== Suberoylcarnitine ==

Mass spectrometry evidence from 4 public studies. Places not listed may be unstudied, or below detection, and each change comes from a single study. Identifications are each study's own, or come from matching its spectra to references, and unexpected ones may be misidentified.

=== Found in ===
blood serum (Mus musculus) — 2 studies
blood plasma (Homo sapiens) — 1 study
intestine (Mus musculus) — 1 study